**GlcCer 18:1;O3/16:0;O**

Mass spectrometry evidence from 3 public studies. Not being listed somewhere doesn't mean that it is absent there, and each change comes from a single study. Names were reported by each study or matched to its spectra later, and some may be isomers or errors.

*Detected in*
root (Arabidopsis thaliana): 2 studies
shoot (Arabidopsis thaliana): 2 studies
seed (Arabidopsis thaliana): 1 study